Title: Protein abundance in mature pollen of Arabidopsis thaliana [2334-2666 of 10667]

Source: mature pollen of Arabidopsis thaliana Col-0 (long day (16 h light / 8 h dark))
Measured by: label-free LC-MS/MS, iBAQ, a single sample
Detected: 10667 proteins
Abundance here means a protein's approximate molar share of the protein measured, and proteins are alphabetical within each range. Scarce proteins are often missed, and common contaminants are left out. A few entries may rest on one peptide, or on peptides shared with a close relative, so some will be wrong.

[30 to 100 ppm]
ACT domain-containing protein ACR12 (ACR12)
Actin-depolymerizing factor 3 (ADF3)
Arogenate dehydratase/prephenate dehydratase 2, chloroplastic (ADT2)
Endoplasmic reticulum oxidoreductin-2 (AERO2)
ATPase 7, plasma membrane-type (AHA7)
Aspartokinase 1, chloroplastic (AK1)
Ankyrin repeat domain-containing protein 2A (AKR2A)
Phospholipid-transporting ATPase 3 (ALA3)
Metacaspase-1 (AMC1)
AMP deaminase (AMPD)
Adenylyl-sulfate kinase 4, chloroplastic (APK4)
Rac-like GTP-binding protein ARAC2 (ARAC2)
Acireductone dioxygenase 3 (ARD3)
ADP-ribosylation factor-like protein 8a (ARL8A)
ARO1
Anthranilate synthase alpha subunit 2, chloroplastic (ASA2)
Amidophosphoribosyltransferase 2, chloroplastic (ASE2)
Asparagine synthetase [glutamine-hydrolyzing] 3 (ASN3)
(thale cress) hypothetical protein (At1g03030)
Putative clathrin assembly protein At1g03050 (At1g03050)
Uncharacterized protein At1g03900 (At1g03900)
UBA domain-containing protein (At1g04850)
F10K1.7 protein (At1g07220)
rhamnogalacturonan endolyase (At1g09910)
AT1G15140
Post-GPI attachment to proteins factor 3 (At1g16560)
Probable 3-beta-hydroxysteroid-Delta(8),Delta(7)-isomerase (At1g20050)
Calponin-like domain protein (At1g20970)
Exostosin family protein (At1g21480)
Calcium-binding EF hand family protein (At1g21630)
E3 ubiquitin-protein ligase RNF170 (At1g22510)
AT1G23640
GBF-interacting protein 1 N-terminal domain-containing protein (At1g29370)
Berberine bridge enzyme-like 11 (At1g30730)
SNARE associated Golgi protein family (At1g44960)
(thale cress) hypothetical protein (At1g47820)
AT1G50950
Probable histone H2A.1 (At1g51060)
(thale cress) hypothetical protein (At1g52670)
Dormancy-associated protein homolog 4 (At1g54070)
Dihydrolipoyllysine-residue acetyltransferase component 3 of pyruvate dehydrogenase complex, mitochondrial (At1g54220)
Probable histone H2AXb (At1g54690)
(thale cress) hypothetical protein (At1g56580)
Probable nucleoredoxin 1 (At1g60420)
Probable aldo-keto reductase 4 (At1g60710)
GMP synthase [glutamine-hydrolyzing] (At1g63660)
Bifunctional inhibitor/lipid-transfer protein/seed storage 2S albumin superfamily protein (At1g64235)
Glutathione S-transferase 3, mitochondrial (At1g65820)
Pathogenesis-related thaumatin superfamily protein (At1g75050)
Probable methyltransferase PMT10 (At1g77260)
Alpha-1,3/1,6-mannosyltransferase ALG2 (At1g78800)
NHL domain-containing protein (At2g01410)
non-specific serine/threonine protein kinase (At2g17530)
AT2G18740
AT2G20930 protein (At2g20930)
DUF1279 domain-containing protein (At2g20940)
Probable receptor-like protein kinase At2g21480 (At2g21480)
(thale cress) hypothetical protein (At2g25670)
K Homology domain-containing protein (At2g25970)
Uncharacterized protein At2g26210 (At2g26210)
Hydroxyacylglutathione hydrolase 2, mitochondrial (At2g31350)
Subtilisin-like protease (At2g33585)
At2g33690 (At2g33690)
Tyrosine--tRNA ligase 1, cytoplasmic (At2g33840)
Apoptosis inhibitory protein 5 (API5) (At2g34040)
Histone H2B.4 (At2g37470)
Uncharacterized protein At2g39080 (At2g39080)
Putative phospholipase (At2g39420)
NPL4-like protein 2 (At2g47970)
ATP synthase E chain (At3g01130)
Stress-induced protein KIN2-like (At3g02480)
AT3G03650 protein (At3g03650)
PITH domain-containing protein At3g04780 (At3g04780)
ER membrane protein complex subunit 2 (At3g04830)
Protein YIP (At3g05280)
(thale cress) hypothetical protein (At3g07640)
Putative RNA-binding protein (At3g07810)
J domain-containing protein (At3g08910)
Bifunctional inhibitor/plant lipid transfer protein/seed storage helical domain-containing protein (At3g11825)
Leucine-rich repeat (LRR) family protein (At3g15410)
Aminopeptidase (DUF3754) (At3g19340)
P-loop containing nucleoside triphosphate hydrolases superfamily protein (At3g19740)
Pyridoxamine 5'-phosphate oxidase family protein (At3g21140)
Regulator of chromosome condensation (RCC1) family with FYVE zinc finger domain-containing protein (At3g23270)
Lysine ketoglutarate reductase trans-splicing protein (DUF707) (At3g27470)
Uncharacterized protein (At3g28630)
acid phosphatase (At3g44620)
At3g50390 (At3g50390)
Proline-rich family protein (At3g50580)
AT3G50590
PHAF1 protein At3g51130 (At3g51130)
AT3G51610
Probable methyltransferase PMT22 (At3g56080)
J domain-containing protein (At3g57340)
AT3G60540
AT3g62110 (At3g62110)
AT3G62840
Chitinase domain-containing protein 1 (At4g01040)
At4g01897 (At4g01897)
soluble epoxide hydrolase (At4g02340)
TPR8 (At4g08320)
Uncharacterized protein AT4g11860 (At4g11860)
Membrane lipoprotein (At4g17085)
Cyclic phosphodiesterase (At4g18930)
(thale cress) hypothetical protein (At4g21720)
Dihydrofolate reductase (At4g24380)
Manganese-dependent ADP-ribose/CDP-alcohol diphosphatase (At4g24730)
NADH dehydrogenase [ubiquinone] 1 alpha subcomplex subunit 12 (At4g26965)
Probable 3-hydroxyisobutyrate dehydrogenase-like 1, mitochondrial (At4g29120)
AT4G29260
Lunapark zinc ribbon domain-containing protein (At4g31080)
RING-type E3 ubiquitin transferase (At4g31230)
ArfGap/RecO-like zinc finger domain-containing protein (At4g32630)
Uncharacterized protein AT4g32920 (At4g32920)
Pentatricopeptide repeat-containing protein At4g38150 (At4g38150)
Uncharacterized protein At4g39820 (At4g39820)
J domain-containing protein (At5g01390)
Uncharacterized protein At5g01610 (At5g01610)
Methyltransferase (At5g01710)
At5g02050 (At5g02050)
acylphosphatase (At5g03370)
Calcium load-activated calcium channel (At5g06660)
Calnexin homolog 2 (At5g07340)
Isoaspartyl peptidase/L-asparaginase 1 (At5g08100)
Alpha/beta-Hydrolases superfamily protein (At5g11910)
Elongation factor 1-beta 1 (At5g12110)
AT5G14540 protein (At5g14540)
phosphoglucomutase (alpha-D-glucose-1,6-bisphosphate-dependent) (At5g17530)
NAD-dependent epimerase/dehydratase domain-containing protein (At5g19440)
AT5G20810
Uncharacterized protein (At5g21080)
Probable mitochondrial saccharopine dehydrogenase-like oxidoreductase At5g39410 (At5g39410)
Zn-dependent exopeptidases superfamily protein (At5g42320)
DUF3700 domain-containing protein (At5g43830)
Putative UDP-arabinose 4-epimerase 4 (At5g44480)
Protein ROOT HAIR DEFECTIVE 3 homolog 2 (At5g45160)
AT5G46020
RAB6-interacting golgin (At5g51840)
Exocyst subunit Exo70 family protein (At5g52340)
TBC1 domain family member 15 (At5g52580)
Probable bifunctional methylthioribulose-1-phosphate dehydratase/enolase-phosphatase E1 (At5g53850)
FBD-associated F-box protein At5g56380 (At5g56380)
AT5G57460 protein (At5g57460)
AT5g58110/k21l19_90 (At5g58110)
(thale cress) hypothetical protein (At5g58640)
Myosin heavy chain-like protein (At5g59210)
AT5G62080
Uncharacterized protein (At5g65650)
AT5G65760
Uncharacterized protein At5g65950 (At5g65950)
Probable alpha-mannosidase At5g66150 (At5g66150)
RING-H2 finger protein ATL30 (ATL30)
Beta-amylase 1, chloroplastic (BAM1)
Biotin carboxyl carrier protein of acetyl-CoA carboxylase 2, chloroplastic (BCCP2)
Brefeldin A-inhibited guanine nucleotide-exchange protein 4 (BIG4)
Cinnamyl alcohol dehydrogenase 2 (CAD2)
Calcineurin B-like protein 3 (CBL3)
CBS domain-containing protein CBSCBSPB2 (CBSCBSPB2)
CBS domain-containing protein CBSX3, mitochondrial (CBSX3)
Cation/H(+) symporter 13 (CHX13)
Cation/H(+) antiporter 14 (CHX14)
Cation/H(+) antiporter 2 (CHX2)
Cation/H(+) antiporter 28 (CHX28)
Probable calcium-binding protein CML20 (CML20)
Conserved oligomeric Golgi complex subunit 1 (COG1)
Conserved oligomeric Golgi complex subunit 6 (COG6)
2-methoxy-6-polyprenyl-1,4-benzoquinol methylase, mitochondrial (COQ5)
31 kDa ribonucleoprotein, chloroplastic (CP31A)
Calcium-dependent protein kinase 20 (CPK20)
Chaperonin 60 subunit alpha 1, chloroplastic (CPN60A1)
Chaperonin 60 subunit beta 1, chloroplastic (CPN60B1)
Putative cysteine-rich repeat secretory protein 17 (CRRSP17)
Cellulose synthase-like protein D1 (CSLD1)
COP9 signalosome complex subunit 3 (CSN3)
Cullin-3A (CUL3A)
Peptidyl-prolyl cis-trans isomerase CYP22 (CYP22)
Cytochrome P450 734A1 (CYP734A1)
D-amino-acid transaminase, chloroplastic (DAAT)
4-hydroxy-tetrahydrodipicolinate reductase 2, chloroplastic (DAPB2)
Protein DNA-DAMAGE INDUCIBLE 1 (DDI1)
Protein DEFECTIVE IN EXINE FORMATION 1 (DEX1)
Diacylglycerol O-acyltransferase 2 (DGAT2)
Diacylglycerol kinase 4 (DGK4)
4-hydroxy-tetrahydrodipicolinate synthase 2, chloroplastic (DHDPS2)
Phospho-2-dehydro-3-deoxyheptonate aldolase 2, chloroplastic (DHS2)
4-alpha-glucanotransferase DPE1, chloroplastic/amyloplastic (DPE1)
Golgi apparatus membrane protein-like protein ECHIDNA (ECH)
Enoyl-CoA delta isomerase 2, peroxisomal (ECI2)
NEDD8-activating enzyme E1 catalytic subunit (ECR1)
EH domain-containing protein 1 (EHD1)
Probable ethanolamine kinase (EMB1187)
Endonuclease 3 (ENDO3)
Early nodulin-like protein 21 (ENODL21)
Exocyst complex component EXO84A (EXO84A)
Delta(12)-fatty-acid desaturase (FAD2)
Ferrochelatase-1, chloroplastic/mitochondrial (FC1)
6-phosphofructo-2-kinase/fructose-2,6-bisphosphatase (FKFBP)
Clustered mitochondria protein (FMT)
Bifunctional protein FolD 4, chloroplastic (FOLD4)
Farnesyl pyrophosphate synthase 2 (FPS2)
Phytochrome-associated serine/threonine-protein phosphatase 1 (FYPP1)
Glyceraldehyde-3-phosphate dehydrogenase GAPCP2, chloroplastic (GAPCP2)
Golgin candidate 5 (GC5)
Glutamine synthetase cytosolic isozyme 1-4 (GLN1-4)
ARF guanine-nucleotide exchange factor GNL1 (GNL1)
Alpha-1,3-mannosyl-glycoprotein 2-beta-N-acetylglucosaminyltransferase (GNTI)
Glycerophosphocholine acyltransferase 1 (GPC1)
Protein GRIP (GRIP)
Glutamate-1-semialdehyde 2,1-aminomutase 2, chloroplastic (GSA2)
Putative glycosyltransferase 7 (GT7)
Beta-hexosaminidase 1 (HEXO1)
Hypersensitive-induced response protein 1 (HIR1)
Hypersensitive-induced response protein 2 (HIR2)
ATP phosphoribosyltransferase 1, chloroplastic (HISN1A)
ATP phosphoribosyltransferase 2, chloroplastic (HISN1B)
Hydroxyproline O-arabinosyltransferase 1 (HPAT1)
ERAD-associated E3 ubiquitin-protein ligase component HRD3A (HRD3A)
Heat shock protein 90-3 (HSP90-3)
HVA22-like protein j (HVA22J)
Importin subunit alpha-2 (IMPA2)
Inositol 1,3,4-trisphosphate 5/6-kinase 4 (ITPK4)
Protein KINESIN LIGHT CHAIN-RELATED 3 (KLCR3)
Importin subunit beta-1 (KPNB1)
Leucine aminopeptidase 2, chloroplastic (LAP2)
Protein LIKE COV 3 (LCV3)
LRS1
Sm-like protein LSM36B (LSM6B)
Sm-like protein LSM7 (LSM7)
Transcription factor MAMYB (MAMYB)
Multiprotein-bridging factor 1a (MBF1A)
UDP-D-xylose:L-fucose alpha-1,3-D-xylosyltransferase MGP4 (MGP4)
Sec1 family domain-containing protein MIP3 (MIP3)
Membrane steroid-binding protein 1 (MSBP1)
Histone-binding protein MSI1 (MSI1)
Peptide methionine sulfoxide reductase A5 (MSRA5)
Protein MODIFIED TRANSPORT TO THE VACUOLE 1 (MTV1)
UDP-arabinose 4-epimerase 1 (MUR4)
Eukaryotic translation initiation factor NCBP (NCBP)
NifU-like protein 4, mitochondrial (NIFU4)
NAP1-related protein 1 (NRP1)
DNA-directed RNA polymerases II, IV and V subunit 3 (NRPB3)
Thioredoxin reductase 1, mitochondrial (NTR1)
Nudix hydrolase 26, chloroplastic (NUDT26)
Cysteine synthase, chloroplastic/chromoplastic (OASB)
Outer envelope pore protein 37, chloroplastic (OEP37)
Probable prolyl 4-hydroxylase 12 (P4H12)
Polyadenylate-binding protein 1 (PABN1)
Protein PECTIC ARABINOGALACTAN SYNTHESIS-RELATED (PAGR)
N-(5'-phosphoribosyl)anthranilate isomerase 1, chloroplastic (PAI1)
Purple acid phosphatase 22 (PAP22)
Proteasome subunit beta type-5-B (PBE2)
Plasma membrane-associated cation-binding protein 1 (PCAP1)
Pterin-4-alpha-carbinolamine dehydratase 2, mitochondrial (PDL2)
Peroxidase 67 (PER67)
Peroxisomal membrane protein 11D (PEX11D)
Peroxisome biogenesis protein 7 (PEX7)
Prefoldin subunit 4 (PFD4)
ATP-dependent 6-phosphofructokinase 5, chloroplastic (PFK5)
6-phosphogluconate dehydrogenase, decarboxylating 1, chloroplastic (PGD1)
Phosphoglucomutase, chloroplastic (PGMP)
Probable aquaporin PIP2-4 (PIP2-4)
Aquaporin PIP2-7 (PIP2-7)
Phosphoinositide phospholipase C 6 (PLC6)
Potassium transporter 13 (POT13)
Serine/threonine-protein phosphatase PP2A-3 catalytic subunit (PP2A3)
Serine/threonine-protein phosphatase PP2A-5 catalytic subunit (PP2A5)
Serine/threonine protein phosphatase 2A 55 kDa regulatory subunit B alpha isoform (PP2AB1)
Protein PEP-RELATED DEVELOPMENT ARRESTED 1, chloroplastic (PRDA1)
Pre-mRNA-processing factor 19 homolog 2 (PRP19B)
Protein LEAD-SENSITIVE 1 (PSE1)
Partner of Y14 and mago (PYM)
Ras-related protein RABD2a (RABD2A)
RAN GTPase-activating protein 2 (RANGAP2)
RGG repeats nuclear RNA binding protein A (RGGA)
Ribulose-5-phosphate-3-epimerase, chloroplastic (RPE)
Large ribosomal subunit protein eL33y (RPL35AC)
26S proteasome non-ATPase regulatory subunit 2 homolog B (RPN1B)
Large ribosomal subunit protein P2w (RPP2D)
Large ribosomal subunit protein P3z (RPP3A)
Small ribosomal subunit protein uS2y (RPSaB)
Phosphatidylinositol-3-phosphatase SAC1 (SAC1)
Probable 3'(2'),5'-bisphosphate nucleotidase 3 (SAL3)
Putative defensin-like protein 238 (SCRL16)
Putative defensin-like protein 228 (SCRL3)
Succinate dehydrogenase subunit 7A, mitochondrial (SDH7A)
Succinate dehydrogenase assembly factor 2, mitochondrial (SDHAF2)
Exocyst complex component SEC10a (SEC10a)
Exocyst complex component SEC15A (SEC15A)
Protein transport protein SEC16B homolog (SEC16B)
Protein transport protein SEC24 C (SEC24C)
Exocyst complex component SEC3A (SEC3A)
Sialyltransferase-like protein 2 (SIA2)
sks10
SMB
Sucrose nonfermenting 4-like protein (SNF4)
Sorting nexin 1 (SNX1)
Spermine synthase (SPMS)
Serine protease SPPA, chloroplastic (SPPA)
Sucrose-phosphate synthase 1 (SPS1)
Serine/threonine-protein kinase SRK2A (SRK2A)
Serine/threonine-protein kinase SRK2G (SRK2G)
Protein STRICTOSIDINE SYNTHASE-LIKE 3 (SSL3)
Sulfate transporter 1.2 (SULTR1;2)
Asparagine--tRNA ligase, cytoplasmic 3 (SYNC3)
Syntaxin-61 (SYP61)
Tubulin-folding cofactor B (TFCB)
Tubulin-folding cofactor E (TFCE)
Receptor-like kinase TMK4 (TMK4)
Trans-Golgi network-localized SYP41-interacting protein 1 (TNO1)
Translocase of chloroplast 34, chloroplastic (TOC34)
Mitochondrial import receptor subunit TOM5 homolog (TOM5)
Serine/threonine-protein phosphatase PP1 isozyme 1 (TOPP1)
Serine/threonine-protein phosphatase PP1 isozyme 8 (TOPP8)
Protein TPLATE (TPLATE)
Tubulin beta-5 chain (TUBB5)
Ubiquitin-conjugating enzyme E2 27 (UBC27)
Ubiquitin-conjugating enzyme E2 4 (UBC4)
Oligouridylate-binding protein 1A (UBP1A)
Ubiquitin carboxyl-terminal hydrolase 2 (UCH2)
UDP-glycosyltransferase 71B8 (UGT71B8)
UDP-glycosyltransferase 79B6 (UGT79B6)
Uridine kinase-like protein 4 (UKL4)
E3 ubiquitin-protein ligase UPL2 (UPL2)
V-type proton ATPase subunit G1 (VHA-G1)
V-type proton ATPase subunit G2 (VHA-G2)
Villin-4 (VLN4)
Vacuolar protein-sorting-associated protein 11 homolog (VPS11)
Vacuolar protein sorting-associated protein 60.1 (VPS60-1)
Vesicle transport v-SNARE 11 (VTI11)
Alpha/beta hydrolase domain-containing protein WAV2 (WAV2)
Probable protein phosphatase 2C 59 (WIN2)
XBCP3
Zinc finger CCCH domain-containing protein 26 (ZFN2)